PC O-16:0_20:4

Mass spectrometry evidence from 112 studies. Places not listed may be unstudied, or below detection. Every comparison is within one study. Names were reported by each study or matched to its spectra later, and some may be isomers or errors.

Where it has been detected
  blood serum (Mus musculus)  13 studies
  blood plasma (Homo sapiens)  10 studies
  blood serum (Homo sapiens)  10 studies
  liver (Mus musculus)  8 studies
  heart (Mus musculus)  4 studies
  blood plasma (Gallus gallus)  2 studies
  HCT116 cells (Homo sapiens)  2 studies
  synovial fluid (Homo sapiens)  2 studies
  RAW264.7 cells (Mus musculus)  2 studies
  hippocampus (Mus musculus)  2 studies
  colon (Mus musculus)  2 studies
  kidney (Mus musculus)  2 studies
  blood serum (Rattus norvegicus)  2 studies
  skin (Anas platyrhynchos)  1 study
  blood serum (Bos taurus)  1 study
  blood serum (Canis lupus familiaris)  1 study
  lung (Canis lupus familiaris)  1 study
  lung (Canis lupus familiaris with Toxocara canis)  1 study
  blood serum (Capra hircus)  1 study
  hindgut (Cyprinus carpio)  1 study
  hindgut (Cyprinus carpio with Aeromonas hydrophila)  1 study
  kidney marrow (Danio rerio)  1 study
  blood plasma (Gallus gallus with Mycoplasma synoviae)  1 study
  cecal contents (Gallus gallus)  1 study
  blood (Homo sapiens)  1 study
  colorectal tumor (Homo sapiens)  1 study
  HEK293T cells (Homo sapiens)  1 study
  MDA-MB-231 cells (Homo sapiens)  1 study
  breast cancer xenograft (Homo sapiens with Mus musculus)  1 study
  breast cancer xenograft (Homo sapiens with Mus musculus with Gallus gallus)  1 study
  LIM1215 cells (Homo sapiens)  1 study
  NCI-H460 cells (Homo sapiens)  1 study
  HEC-1-B cells (Homo sapiens)  1 study
  left atrial appendage (Homo sapiens)  1 study
  skin fibroblasts (Homo sapiens)  1 study
  seminal plasma (Homo sapiens)  1 study
  N/TERT-1 cells (Homo sapiens)  1 study
  786-O xenograft tumor (Homo sapiens with Mus musculus)  1 study
  kidney (Homo sapiens)  1 study
  SH-SY5Y cells (Homo sapiens)  1 study
  meningioma (Homo sapiens)  1 study
  OVCAR-8 cells (Homo sapiens)  1 study
  corpus callosum (Homo sapiens)  1 study
  PANC-1 cells (Homo sapiens)  1 study
  SW1990 cells (Homo sapiens)  1 study
  hepatopancreas (Macrobrachium rosenbergii)  1 study
  bone marrow mesenchymal stromal cells (Mus musculus)  1 study
  brain (Mus musculus)  1 study
  cancer-associated adipocytes (Mus musculus)  1 study
  feces (Mus musculus)  1 study
  feces (Mus musculus with Rhizopus microsporus)  1 study
  medial prefrontal cortex (Mus musculus)  1 study
  BV-2 cells (Mus musculus)  1 study
  tumor-associated macrophages (Mus musculus)  1 study
  frontal lobe (Mus musculus)  1 study
  spleen B cells (Mus musculus)  1 study
  4T1 tumor (Mus musculus)  1 study
  skin (Mus musculus)  1 study
  C2C12 cells (Mus musculus)  1 study
  hepatocytes (Mus musculus)  1 study
  subcutaneous adipose tissue (Mus musculus)  1 study
  intestinal contents (Mus musculus)  1 study
  intestinal contents (Mus musculus with Escherichia coli)  1 study
  stomach (Mus musculus)  1 study
  cerebral cortex (Mus musculus)  1 study
  longissimus dorsi muscle (Ovis aries)  1 study
  skeletal muscle satellite cells (Ovis aries)  1 study
  blood plasma (Rattus norvegicus)  1 study
  colon (Rattus norvegicus)  1 study
  cardiomyocytes (Rattus norvegicus)  1 study
  biceps femoris muscle (Sus scrofa)  1 study
  longissimus dorsi muscle (Sus scrofa)  1 study
  liver (Sus scrofa)  1 study
  blood serum (Sus scrofa)  1 study
  ileum (Sus scrofa)  1 study

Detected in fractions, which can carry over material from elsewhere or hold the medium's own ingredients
  Huh7 cells, Golgi apparatus (Homo sapiens)  1 study

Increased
  transient MCAO (5 days, control liposomes) vs sham [brain hemisphere of adult male mice]: 2.8-fold (n=5)
  chick CAM engraftment vs ex vivo slice culture, day 9 [human primary triple-negative breast cancer patient-derived xenograft tumour tissue]: 2.8-fold (n=3)
  day 9 vs day 2 on chick CAM, fresh fragments [human primary triple-negative breast cancer patient-derived xenograft tumour tissue]: 2-fold (n=3)
  pre-IBD (high-fat diet plus antibiotics) vs healthy control [colon tissue of mice]: 2-fold (n=6)

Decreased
  fatal vs asymptomatic COVID-19 [serum of adult COVID-19 patients without major comorbidities]: 1.7-fold (n=16)
  clodronate liposomes vs control liposomes, both 5 days after transient MCAO [brain hemisphere of adult male mice]: 2.1-fold (n=5)
  ECI2 overexpression vs negative control vector [human HCT116 colorectal cancer cells]: 2-fold (n=3)
  insulin adipogenic induction vs uninduced [cultured skeletal muscle satellite cells isolated from longissimus dorsi of 1-day-old Hu sheep]: 4.8-fold (n=6)